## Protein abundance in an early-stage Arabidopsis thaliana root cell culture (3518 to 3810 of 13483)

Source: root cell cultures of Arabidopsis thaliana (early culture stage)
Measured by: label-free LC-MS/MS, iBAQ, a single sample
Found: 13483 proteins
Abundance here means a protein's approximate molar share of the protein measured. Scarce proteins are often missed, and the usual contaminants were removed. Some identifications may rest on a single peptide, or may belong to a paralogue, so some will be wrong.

| Symbol | Accession | Description | Abundance (ppm) |
| --- | --- | --- | --- |
| PURA1 | Q9SKZ1 | Transcription factor Pur-alpha 1 | 35 |
| AHL26 | Q9SZ70 | AT-hook motif nuclear-localized protein 26 | 35 |
| DAD1 | Q39080 | Dolichyl-diphosphooligosaccharide--protein glycosyltransferase subunit DAD1 | 35 |
| At5g60250 | AT5G60250 | RBR-type E3 ubiquitin transferase | 35 |
| At5g54550 | AT5G54550 | KIB1-4 beta-propeller domain-containing protein | 35 |
| At2g46780 | AT2G46780 | RRM domain-containing protein | 35 |
| GASA4 | P46690 | Gibberellin-regulated protein 4 | 35 |
| EOL1 | F4JF14 | Protein ENHANCER OF LHP1 1 | 35 |
| At1g55090 | Q9C723 | Glutamine-dependent NAD(+) synthetase | 35 |
| GMII | Q9LFR0 | Alpha-mannosidase 2 | 35 |
| TPR1 | Q0WV90 | Topless-related protein 1 | 35 |
| At3g44190 | AT3G44190 | FAD/NAD(P)-binding oxidoreductase family protein | 35 |
| At3g49320 | AT3G49320 | Metal-dependent protein hydrolase | 35 |
| DEGP10 | Q9FIV6 | Protease Do-like 10, mitochondrial | 35 |
| KOC1 | Q8RWX4 | Protein KINASE OF THE OUTER CHLOROPLAST MEMBRANE 1 | 35 |
| At4g33760 | F4JJT9 | Aspartate--tRNA ligase, chloroplastic/mitochondrial | 35 |
| BSK1 | Q944A7 | Serine/threonine-protein kinase BSK1 | 35 |
| At4g13350 | AT4G13350 | Uncharacterized protein AT4g13350 | 35 |
| ARAC1 | Q38902 | Rac-like GTP-binding protein ARAC1 | 35 |
| RPS9 | Q9XJ27 | Small ribosomal subunit protein uS9c | 35 |
| RH42 | Q8H0U8 | DEAD-box ATP-dependent RNA helicase 42 | 35 |
| POLD2 | O48520 | DNA polymerase delta small subunit | 35 |
| At3g08910 | AT3G08910 | J domain-containing protein | 35 |
| At4g22360 | AT4G22360 | SWIB complex BAF60b domain-containing protein | 35 |
| XPO1B | F4IZR5 | Protein EXPORTIN 1B | 35 |
| At1g69340 | AT1G69340 | (thale cress) hypothetical protein | 35 |
| AERO2 | Q7X9I4 | Endoplasmic reticulum oxidoreductin-2 | 35 |
| FHY | Q84MD8 | Bifunctional riboflavin kinase/FMN phosphatase | 35 |
| RPL24 | P92959 | Large ribosomal subunit protein uL24c | 35 |
| CAMTA5 | O23463 | Calmodulin-binding transcription activator 5 | 35 |
| At5g19630 | AT5G19630 | Alpha/beta-Hydrolases superfamily protein | 35 |
| AT1G56050 | AT1G56050 |  | 35 |
| At3g12210 | AT3G12210 | (thale cress) hypothetical protein | 35 |
| At4g02220 | AT4G02220 | MYND-type domain-containing protein | 35 |
| At2g17340 | Q949P3 | Damage-control phosphatase At2g17340 | 35 |
| At2g32580 | AT2G32580 | Transmembrane protein, putative (DUF1068) | 35 |
| SHM7 | Q84WV0 | Serine hydroxymethyltransferase 7 | 35 |
| At4g35360 | AT4G35360 | Pantothenate kinase | 35 |
| At5g10070 | AT5G10070 | 18S rRNA aminocarboxypropyltransferase | 35 |
| MRSA2 | Q9LY15 | Peptide methionine sulfoxide reductase A2 | 35 |
| At5g18250 | AT5G18250 | Transmembrane protein | 35 |
| PTI12 | O49339 | PTI1-like tyrosine-protein kinase 2 | 35 |
| At5g20200 | AT5G20200 | Nucleoporin-like protein | 35 |
| FTSH1 | Q39102 | ATP-dependent zinc metalloprotease FTSH 1, chloroplastic | 35 |
| TIM23-1 | Q9LNQ1 | Mitochondrial import inner membrane translocase subunit TIM23-1 | 35 |
| NRAMP3 | Q9SNV9 | Metal transporter Nramp3 | 35 |
| At1g23440 | AT1G23440 | (thale cress) hypothetical protein | 35 |
| PAT14 | Q8VYP5 | Probable protein S-acyltransferase 14 | 35 |
| At4g29490 | AT4G29490 | Xaa-Pro dipeptidase | 35 |
| ASG2 | Q94BQ3 | Protein ALTERED SEED GERMINATION 2 | 35 |
| At2g26200 | AT2G26200 | Methyltransferase type 12 domain-containing protein | 34 |
| DUF9 | Q9FFA2 | DUF724 domain-containing protein 9 | 34 |
| At1g43910 | Q9LP11 | AAA-ATPase At1g43910 | 34 |
| At4g10620 | AT4G10620 | Uncharacterized protein | 34 |
| CRWN2 | Q9SAF6 | Protein CROWDED NUCLEI 2 | 34 |
| HMGA | Q43386 | HMG-Y-related protein A | 34 |
| At1g70570 | AT1G70570 | Anthranilate phosphoribosyltransferase | 34 |
| ATS3B | Q6NPM5 | Embryo-specific protein ATS3B | 34 |
| LPCAT2 | Q9CAN8 | Lysophospholipid acyltransferase 2 | 34 |
| AT5G04750 | AT5G04750 |  | 34 |
| GATA28 | Q8H1G0 | GATA transcription factor 28 | 34 |
| PPRD2 | Q9SI62 | Polyprenal reductase 2 | 34 |
| At2g02910 | AT2G02910 | (thale cress) hypothetical protein | 34 |
| RDM1 | Q9LUJ3 | Protein RDM1 | 34 |
| DIT2-1 | Q9FMF7 | Dicarboxylate transporter 2.1, chloroplastic | 34 |
| AT5G08540 | AT5G08540 |  | 34 |
| JMJ22 | Q67XX3 | Arginine-specific demethylase JMJ22 | 34 |
| At2g33585 | AT2G33585 | Subtilisin-like protease | 34 |
| VQ22 | Q9LIE6 | VQ motif-containing protein 22 | 34 |
| AT3G50590 | AT3G50590 |  | 34 |
| At1g04290 | AT1G04290 | (thale cress) hypothetical protein | 34 |
| UPF2 | F4IUX6 | Regulator of nonsense transcripts UPF2 | 34 |
| AT5G23200 | AT5G23200 |  | 34 |
| RID3 | Q9M3B4 | Protein ROOT INITIATION DEFECTIVE 3 | 34 |
| At3g20240 | Q9LJX5 | Probable mitochondrial adenine nucleotide transporter BTL1 | 34 |
| At1g07040 | Q9LMJ7 | 2-oxoadipate dioxygenase/decarboxylase, chloroplastic | 34 |
| At1g54770 | AT1G54770 | Fcf2 pre-rRNA processing protein | 34 |
| At1g72480 | AT1G72480 | Uncharacterized protein At1g72480 | 34 |
| CYP59 | Q6Q151 | Peptidyl-prolyl cis-trans isomerase CYP59 | 34 |
| MBS1 | Q9M8S0 | Protein METHYLENE BLUE SENSITIVITY 1 | 34 |
| At5g59390 | AT5G59390 | XH/XS domain-containing protein | 34 |
| At2g35830 | AT2G35830 | AT2G35830 protein | 34 |
| At2g44360 | AT2G44360 | Ecotropic viral integration site protein | 34 |
| ACA2 | O81108 | Calcium-transporting ATPase 2, plasma membrane-type | 34 |
| LARP1B | Q8RWR2 | La-related protein 1B | 34 |
| At1g63610 | AT1G63610 | Uncharacterized protein | 34 |
| ASF1B | Q9LS09 | Histone chaperone ASF1B | 34 |
| AMT1-1 | P54144 | Ammonium transporter 1 member 1 | 34 |
| AL3 | Q9M2B4 | PHD finger protein ALFIN-LIKE 3 | 34 |
| At4g37090 | AT4G37090 | Uncharacterized protein | 34 |
| ALG11 | Q9XEE9 | GDP-Man:Man(3)GlcNAc(2)-PP-Dol alpha-1,2-mannosyltransferase | 34 |
| At2g24580 | Q9SJA7 | Probable sarcosine oxidase | 34 |
| At1g07470 | AT1G07470 | Uncharacterized protein | 34 |
| NADK1 | Q56YN3 | NAD(H) kinase 1 | 34 |
| TMN10 | Q8RWW1 | Transmembrane 9 superfamily member 10 | 34 |
| At2g43720 | AT2G43720 | FAM136A-like protein (DUF842) | 34 |
| At2g42650 | AT2G42650 | Ribosomal protein L1p/L10e family | 34 |
| SETH3 | Q9M1T1 | Probable arabinose 5-phosphate isomerase | 34 |
| At2g01190 | AT2G01190 | AT2G01190 protein | 34 |
| GGP3 | Q9M0A5 | Gamma-glutamyl peptidase 3 | 34 |
| At5g16250 | AT5G16250 | Transmembrane protein | 34 |
| AT5G42830 | AT5G42830 |  | 34 |
| ROS3 | Q9FGT1 | Protein REPRESSOR OF SILENCING 3 | 34 |
| rps18 | P56807 | Small ribosomal subunit protein bS18c | 34 |
| At2g25830 | O82314 | Probable transcriptional regulatory protein At2g25830 | 34 |
| At4g24270 | AT4G24270 | RRM domain-containing protein | 34 |
| At1g26520 | AT1G26520 | CobW C-terminal domain-containing protein | 34 |
| At5g35735 | Q9FKH6 | Cytochrome b561 and DOMON domain-containing protein At5g35735 | 34 |
| At1g76440 | AT1G76440 | (thale cress) hypothetical protein | 34 |
| At2g44525 | AT2G44525 | NADH dehydrogenase [ubiquinone] 1 alpha subcomplex assembly factor 3 | 34 |
| At3g08947 | AT3G08947 | ARM repeat superfamily protein | 34 |
| At3g12030 | AT3G12030 | Calcium load-activated calcium channel | 34 |
| MEBL | Q8LPT3 | Membrane protein of ER body-like protein | 34 |
| PVA21 | Q9LVU1 | Vesicle-associated protein 2-1 | 34 |
| At5g15270 | AT5G15270 | RNA-binding KH domain-containing protein | 34 |
| FAP1 | Q9M1X2 | Fatty-acid-binding protein 1 | 34 |
| RID1 | F4IE66 | Pre-mRNA-splicing factor ATP-dependent RNA helicase DEAH10 | 34 |
| SCPL20 | Q8L7B2 | Serine carboxypeptidase-like 20 | 34 |
| NRPB7 | P38421 | DNA-directed RNA polymerase II subunit 7 | 34 |
| GYRBC | Q9SS38 | DNA gyrase subunit B, chloroplastic | 33 |
| DEK1 | Q9SMM8 | DEK domain-containing chromatin-associated protein 1 | 33 |
| PRORP3 | F4JKB6 | Proteinaceous RNase P 3 | 33 |
| MSRA1 | Q9FKF7 | Peptide methionine sulfoxide reductase A1 | 33 |
| At4g03610 | AT4G03610 | Metallo-hydrolase/oxidoreductase superfamily protein | 33 |
| EBM | Q75W54 | Mannosylglycoprotein endo-beta-mannosidase | 33 |
| NRPB6A | Q9FJ98 | DNA-directed RNA polymerases II, IV and V subunit 6A | 33 |
| AAE5 | Q9FFE6 | Probable acyl-activating enzyme 5, peroxisomal | 33 |
| HISN3 | O82782 | 1-(5-phosphoribosyl)-5-[(5-phosphoribosylamino)methylideneamino] imidazole-4-carboxamide isomerase HISN3, chloroplastic | 33 |
| TOPP4 | P48484 | Serine/threonine-protein phosphatase PP1 isozyme 4 | 33 |
| At3g04830 | AT3G04830 | ER membrane protein complex subunit 2 | 33 |
| At2g44200 | AT2G44200 | At2g44200/F6E13.34 | 33 |
| ATHB-14 | O04291 | Homeobox-leucine zipper protein ATHB-14 | 33 |
| AHL8 | Q9FIR1 | AT-hook motif nuclear-localized protein 8 | 33 |
| FIGL1 | F4JEX5 | ATPase family AAA domain-containing protein FIGL1 | 33 |
| ARP5 | Q940Z2 | Actin-related protein 5 | 33 |
| PDAT1 | Q9FNA9 | Phospholipid:diacylglycerol acyltransferase 1 | 33 |
| At5g08500 | AT5G08500 | Transmembrane CLPTM1 family protein | 33 |
| ABCC1 | Q9C8G9 | ABC transporter C family member 1 | 33 |
| At5g48335 | AT5G48335 | At5g48335 | 33 |
| XEG113 | Q8VXZ5 | Arabinosyltransferase XEG113 | 33 |
| OSCA1.8 | Q9FVQ5 | Hyperosmolality-gated Ca2+ permeable channel 1.8 | 33 |
| At1g36280 | AT1G36280 | Adenylosuccinate lyase | 33 |
| EMB2768 | Q9M876 | Tyrosine--tRNA ligase, chloroplastic/mitochondrial | 33 |
| MKP1 | Q9C5S1 | Protein-tyrosine-phosphatase MKP1 | 33 |
| ELP4 | Q9C778 | Elongator complex protein 4 | 33 |
| RAP74 | Q9SU25 | Transcription initiation factor IIF subunit alpha | 33 |
| AIL6 | Q52QU2 | AP2-like ethylene-responsive transcription factor AIL6 | 33 |
| At4g22530 | AT4G22530 | S-adenosyl-L-methionine-dependent methyltransferases superfamily protein | 33 |
| SRP9 | Q9SMU7 | Signal recognition particle 9 kDa protein | 33 |
| At1g18720 | AT1G18720 | At1g18720/F6A14_17 | 33 |
| COG8 | Q84K25 | Conserved oligomeric Golgi complex subunit 8 | 33 |
| TIC21 | Q9SHU7 | Protein TIC 21, chloroplastic | 33 |
| WPP1 | Q9FMH6 | WPP domain-containing protein 1 | 33 |
| At1g70190 | AT1G70190 | F20P5.9 protein | 33 |
| ABCG37 | Q9LFH0 | ABC transporter G family member 37 | 33 |
| CKB1 | P40228 | Casein kinase II subunit beta-1 | 33 |
| NIP1-2 | Q8LFP7 | Aquaporin NIP1-2 | 33 |
| At5g51140 | Q9LU60 | RNA pseudouridine synthase 7 | 33 |
| AGD6 | Q9M354 | Probable ADP-ribosylation factor GTPase-activating protein AGD6 | 33 |
| FAH2 | Q9SUC5 | Dihydroceramide fatty acyl 2-hydroxylase FAH2 | 33 |
| At4g33540 | AT4G33540 | Metallo-beta-lactamase family protein | 33 |
| CYP57 | Q6Q152 | Peptidyl-prolyl cis-trans isomerase CYP57 | 33 |
| GFAT1 | Q9LIP9 | Glutamine--fructose-6-phosphate aminotransferase [isomerizing] 1 | 33 |
| CIPK23 | Q93VD3 | CBL-interacting serine/threonine-protein kinase 23 | 33 |
| rps5 | P93014 | Small ribosomal subunit protein uS5c | 33 |
| PHS2 | Q9SD76 | Alpha-glucan phosphorylase 2, cytosolic | 33 |
| At1g64850 | AT1G64850 | At1g64850/F13O11_15 | 33 |
| At5g16120 | AT5G16120 | Serine aminopeptidase S33 domain-containing protein | 33 |
| FIPS5 | F4KDH9 | FIP1[V]-like protein | 33 |
| KLCR1 | O81629 | Protein KINESIN LIGHT CHAIN-RELATED 1 | 33 |
| At1g47840 | Q9FZG4 | Hexokinase-like 1 protein | 33 |
| SDH4 | Q941A0 | Succinate dehydrogenase subunit 4, mitochondrial | 33 |
| CBSCBSPB4 | AT5G50640 |  | 33 |
| At3g04820 | AT3G04820 | Pseudouridine synthase family protein | 33 |
| At5g49930 | AT5G49930 | Uncharacterized protein At5g49930 | 33 |
| At2g25310 | AT2G25310 | ER membrane protein complex subunit-like protein (DUF2012) | 33 |
| RECA | Q39199 | DNA repair protein recA homolog 1, chloroplastic | 33 |
| At1g11905 | AT1G11905 | Endoplasmic reticulum transmembrane protein | 33 |
| PIR | Q5S2C3 | Protein PIR | 33 |
| At3g15020 | Q9LKA3 | Malate dehydrogenase 2, mitochondrial | 32 |
| At5g14440 | AT5G14440 | Surfeit locus protein 2 (SURF2) | 32 |
| DLD | Q94AX4 | D-lactate dehydrogenase [cytochrome], mitochondrial | 32 |
| At5g08320 | AT5G08320 | At5g08320 | 32 |
| RGI5 | C0LGF5 | LRR receptor-like serine/threonine-protein kinase RGI5 | 32 |
| GSTU17 | Q9FUS8 | Glutathione S-transferase U17 | 32 |
| At5g39840 | F4KFV7 | DExH-box ATP-dependent RNA helicase DExH18, mitochondrial | 32 |
| At1g20370 | AT1G20370 | F14O10.3 protein | 32 |
| MAP1D | Q9FV50 | Methionine aminopeptidase 1D, chloroplastic/mitochondrial | 32 |
| At3g04710 | AT3G04710 | (thale cress) hypothetical protein | 32 |
| PH1 | Q9ST43 | Pleckstrin homology domain-containing protein 1 | 32 |
| ARO2 | AT5G66200 |  | 32 |
| At1g17350 | Q9LQI7 | Probable complex I intermediate-associated protein 30 | 32 |
| RMD5 | Q9T075 | Protein RMD5 homolog | 32 |
| RABA5A | Q9FGK5 | Ras-related protein RABA5a | 32 |
| At1g31850 | Q9C6S7 | Probable methyltransferase PMT20 | 32 |
| AT5G11850 | AT5G11850 |  | 32 |
| RPN3B | Q9LQR8 | 26S proteasome non-ATPase regulatory subunit 3 homolog B | 32 |
| PUX5 | Q7Y175 | Plant UBX domain-containing protein 5 | 32 |
| At2g01600 | Q8LBH2 | Putative clathrin assembly protein At2g01600 | 32 |
| RH39 | Q56X76 | DEAD-box ATP-dependent RNA helicase 39 | 32 |
| At1g33780 | AT1G33780 | Electron transporter, putative (DUF179) | 32 |
| CCR1 | Q9S9N9 | Cinnamoyl-CoA reductase 1 | 32 |
| DOF4.1 | Q9M161 | Dof zinc finger protein DOF4.1 | 32 |
| PECT1 | Q9ZVI9 | Ethanolamine-phosphate cytidylyltransferase | 32 |
| At4g20000 | AT4G20000 | At4g20000 | 32 |
| GALAK | Q8VYG2 | Galacturonokinase | 32 |
| EB1C | Q9FGQ6 | Microtubule-associated protein RP/EB family member 1C | 32 |
| EXO84B | Q9LTB0 | Exocyst complex component EXO84B | 32 |
| At3g60660 | Q9LZZ7 | SKA complex subunit 1 homolog | 32 |
| At5g06120 | AT5G06120 | ARM repeat superfamily protein | 32 |
| At4g18372 | AT4G18372 | Small nuclear ribonucleoprotein family protein | 32 |
| ALDH3H1 | Q70DU8 | Aldehyde dehydrogenase family 3 member H1 | 32 |
| At2g16760 | AT2G16760 | Calcium-dependent phosphotriesterase superfamily protein | 32 |
| At5g50840 | AT5G50840 | Alpha-taxilin-like protein | 32 |
| AT5G16550 | AT5G16550 |  | 32 |
| At3g54130 | Q9M391 | Ataxin-3 homolog | 32 |
| RPL27 | Q9FLN4 | Large ribosomal subunit protein bL27c | 32 |
| AMY3 | Q94A41 | Alpha-amylase 3, chloroplastic | 32 |
| At1g44820 | AT1G44820 | At1g44820 | 32 |
| PVA41 | Q1ECE0 | Vesicle-associated protein 4-1 | 32 |
| At1g66510 | AT1G66510 | AAR2 protein family | 32 |
| RH12 | Q9M2E0 | DEAD-box ATP-dependent RNA helicase 12 | 32 |
| EEN | Q8RWS0 | Protein EIN6 ENHANCER | 32 |
| AGD9 | Q9FIQ0 | Probable ADP-ribosylation factor GTPase-activating protein AGD9 | 32 |
| AT5G41020 | AT5G41020 |  | 32 |
| At4g36960 | AT4G36960 | RRM domain-containing protein | 32 |
| At1g33810 | AT1G33810 | Uncharacterized protein | 32 |
| At2g30105 | P0C895 | LRR repeats and ubiquitin-like domain-containing protein At2g30105 | 32 |
| At3g50370 | AT3G50370 | Uncharacterized protein | 32 |
| PGMP | Q9SCY0 | Phosphoglucomutase, chloroplastic | 32 |
| HAG1 | Q9AR19 | Histone acetyltransferase GCN5 | 32 |
| CDC73 | Q9LJ87 | Protein CDC73 homolog | 32 |
| At5g66420 | AT5G66420 | AT5g66420/K1F13_7 | 32 |
| GSTT1 | Q9ZRT5 | Glutathione S-transferase T1 | 32 |
| DHS | Q9FI94 | Deoxyhypusine synthase | 32 |
| At3g16760 | AT3G16760 | At3g16760 | 32 |
| GIF2 | Q9MAL9 | GRF1-interacting factor 2 | 32 |
| At1g19990 | AT1G19990 | Nucleolin | 32 |
| At2g01630 | Q9ZU91 | Glucan endo-1,3-beta-glucosidase 3 | 32 |
| HPAT1 | Q8W4E6 | Hydroxyproline O-arabinosyltransferase 1 | 31 |
| ARID6 | C0SUW7 | AT-rich interactive domain-containing protein 6 | 31 |
| HOS1 | Q84JU6 | E3 ubiquitin-protein ligase HOS1 | 31 |
| At4g13860 | AT4G13860 | RNA-binding (RRM/RBD/RNP motifs) family protein | 31 |
| AT1G20225 | AT1G20225 |  | 31 |
| At5g25080 | AT5G25080 | Nuclear nucleic acid-binding protein C1D | 31 |
| At2g16460 | AT2G16460 | Uncharacterized protein | 31 |
| FMOGS-OX5 | A8MRX0 | Flavin-containing monooxygenase FMO GS-OX5 | 31 |
| PRMT6 | Q08A71 | Probable protein arginine N-methyltransferase 6 | 31 |
| At4g28400 | Q93YW5 | Probable protein phosphatase 2C 58 | 31 |
| SWI3A | Q8W475 | SWI/SNF complex subunit SWI3A | 31 |
| ASB1 | Q42565 | Anthranilate synthase beta subunit 1, chloroplastic | 31 |
| GID8 | Q84WK5 | Protein GID8 homolog | 31 |
| P4H9 | Q8VZJ7 | Probable prolyl 4-hydroxylase 9 | 31 |
| At5g11910 | AT5G11910 | Alpha/beta-Hydrolases superfamily protein | 31 |
| At2g26780 | AT2G26780 | ARM repeat superfamily protein | 31 |
| At2g22795 | AT2G22795 | Uncharacterized protein | 31 |
| NPY5 | Q0WL52 | Phototropic-responsive NPH3 family protein NPY5 | 31 |
| RPS17D | Q9LZ17 | Small ribosomal subunit protein eS17w | 31 |
| ARP9 | Q9LSW2 | Actin-related protein 9 | 31 |
| At1g09160 | O80492 | Probable protein phosphatase 2C 5 | 31 |
| AT5G53240 | AT5G53240 |  | 31 |
| OS9 | Q8GWH3 | Protein OS-9 homolog | 31 |
| At3g15360 | Q9SEU6 | Thioredoxin M4, chloroplastic | 31 |
| BXL6 | Q9LXA8 | Probable beta-D-xylosidase 6 | 31 |
| At2g15860 | AT2G15860 | DUF7798 domain-containing protein | 31 |
| At1g12850 | AT1G12850 | At1g12850/F13K23_8 | 31 |
| NUP214 | F4I1T7 | Nuclear pore complex protein NUP214 | 31 |
| OSB4 | Q9FYJ2 | Protein OSB4, chloroplastic | 31 |
| RPL35AC | Q9C912 | Large ribosomal subunit protein eL33y | 31 |
| MBD4 | Q9LYB9 | Methyl-CpG-binding domain-containing protein 4 | 31 |
| At5g09270 | AT5G09270 | (thale cress) hypothetical protein | 31 |
| CYP72A7 | AT3G14610 |  | 31 |
| LCD | Q9M1R1 | L-cysteine desulfhydrase | 31 |
| At1g75790 | AT1G75790 | Sks18 | 31 |
| HOL3 | Q6AWU6 | Probable thiol methyltransferase 2 | 31 |
| CP1 | Q9FDX6 | Calcium-binding protein CP1 | 31 |
| CYCH1-1 | Q8W5S1 | Cyclin-H1-1 | 31 |
| MPK8 | Q9LM33 | Mitogen-activated protein kinase 8 | 31 |
| AT3G51610 | AT3G51610 |  | 31 |
| ABCC2 | Q42093 | ABC transporter C family member 2 | 31 |
| SCAMP4 | Q9C6X2 | Secretory carrier-associated membrane protein 4 | 31 |
| CPP1 | Q9FN50 | Protein CHAPERONE-LIKE PROTEIN OF POR1, chloroplastic | 31 |
| ILR1 | P54968 | IAA-amino acid hydrolase ILR1 | 31 |
| ATP23 | Q9SRP6 | Mitochondrial inner membrane protease ATP23 | 31 |
| LIP1 | Q9ZWT1 | Lipoyl synthase, mitochondrial | 31 |
| At5g47190 | Q8RXX5 | Large ribosomal subunit protein bL19cy | 31 |
| At5g01230 | AT5G01230 | Putative tRNA (cytidine(32)/guanosine(34)-2'-O)-methyltransferase | 31 |
| At1g07840 | AT1G07840 | AT1G07840 protein | 31 |
| CLPX1 | Q9FK07 | CLP protease regulatory subunit CLPX1, mitochondrial | 31 |
| AT5G17900 | AT5G17900 |  | 31 |
| At4g20330 | AT4G20330 | Transcription initiation factor IIE subunit beta | 31 |
| 4CLL7 | Q9M0X9 | 4-coumarate--CoA ligase-like 7 | 31 |
| At1g30590 | AT1G30590 | RNA polymerase I specific transcription initiation factor RRN3 protein | 31 |